Metabolites in flowers of Peucedanum praeruptorum (negative-mode LC-MS)

Peucedanum praeruptorum is an Apiaceae herb used in Chinese medicine for its coumarin-rich roots. Fully opened flowers collected at the flowering stage were extracted in 70% methanol and profiled by untargeted reverse-phase UPLC-MS/MS in negative ion mode.

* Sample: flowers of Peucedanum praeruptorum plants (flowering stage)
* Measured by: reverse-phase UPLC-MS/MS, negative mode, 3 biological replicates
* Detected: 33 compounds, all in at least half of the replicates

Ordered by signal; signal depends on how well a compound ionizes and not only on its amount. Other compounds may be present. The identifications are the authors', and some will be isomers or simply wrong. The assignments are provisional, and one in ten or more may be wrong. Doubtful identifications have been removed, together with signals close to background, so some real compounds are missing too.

rank	molecule
1	Malic acid
2	Citric acid
3	Mannitol
4	Tyrosine
5	Cryptochlorogenic acid
6	Tryptophan
7	3,5-Dicaffeoylquinic acid
8	2-Isopropylmalic acid
9	cis-Aconitic acid
10	Pantothenic acid
11	Shikimic acid
12	Nodakenin
13	Gluconic acid
14	Succinic acid
15	Guanosine
16	Ribose
17	Neochlorogenic acid
18	Uridine
19	3-Hydroxy-3-methylglutaric acid
20	2-Oxobutanoic acid
21	4-Hydroxybenzoic acid
22	4-Hydroxybenzaldehyde
23	Aspartic acid
24	Phenylpyruvic acid
25	Scopoletin
26	2-Oxoglutaric acid
27	Malonic acid
28	UDP-galactose
29	Azelaic acid
30	Caffeic acid
31	Protocatechuic acid
32	Abscisic acid
33	Quercetin 3-O-glucuronide

Malic acid tops the list by a wide margin. Caffeoylquinic acids, mainly cryptochlorogenic acid and 3,5-dicaffeoylquinic acid, rank high, and the coumarin glycoside nodakenin is also detected.